**Metabolites in small intestinal contents of 4-week-old germ-free mice**

Germ-free C57BL/6J mice were bred and raised in sterile isolators on sterile food and water, so their gut carries no microbes. Luminal contents of the small intestine were taken at 4 weeks of age, extracted in 50% methanol and surveyed by untargeted HILIC LC-MS in negative ion mode.

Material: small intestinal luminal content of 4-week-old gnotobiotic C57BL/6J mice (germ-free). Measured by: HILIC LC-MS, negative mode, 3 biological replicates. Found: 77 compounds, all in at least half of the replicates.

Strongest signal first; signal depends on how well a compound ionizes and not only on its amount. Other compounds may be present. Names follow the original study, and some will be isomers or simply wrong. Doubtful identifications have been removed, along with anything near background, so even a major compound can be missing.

  Taurine
  Arginine
  Xanthine
  Uric acid
  Docosahexaenoic acid
  Allantoin
  Pyroglutamic acid
  Thymidine
  Glutamic acid
  Inosine
  Glutamine
  Uridine
  Ornithine
  Hypoxanthine
  Uracil
  Serine
  Urocanic acid
  Phenylalanine
  Threonine
  Tyrosine
  N-Acetylmethionine
  Histidine
  N-Acetylalanine
  Suberic acid
  Leucine
  Deoxyuridine
  Raffinose
  Creatine
  Asparagine
  Methionine
  Mannitol
  Arabitol
  Stachyose
  N-Acetylserine
  Pantothenic acid
  Guanosine
  Tryptophan
  N-Acetylthreonine
  Deoxycytidine
  Pimelic acid
  Shikimic acid
  N-Acetylglutamic acid
  Valine
  Dehydroascorbic acid
  Sucrose
  Cytidine
  N-Acetylleucine
  Alanine
  N-Acetylaspartic acid
  N-Acetylphenylalanine
  Ophthalmic acid
  N-Acetyltryptophan
  Proline
  Xanthosine
  4-Hydroxybenzoic acid
  Glucose 6-phosphate
  Ferulic acid
  Citrulline
  Hypotaurine
  N-Acetylasparagine
  2-Hydroxyphenylacetic acid
  Hippuric acid
  Thymine
  dTMP
  Nicotinic acid
  Glucosamine
  3-Ureidopropionic acid
  Indole-3-pyruvic acid
  Mannosamine
  Cysteine
  5-Hydroxylysine
  Glucosamine 6-phosphate
  trans-Cinnamic acid
  Cystathionine
  Indoxyl sulfate
  UMP
  CMP

Taurine leads the list, followed by arginine, xanthine and uric acid; the purine breakdown product allantoin is also high. Free amino acids and nucleosides are prominent, and the plant oligosaccharides raffinose and stachyose, which come from the chow, are also detected.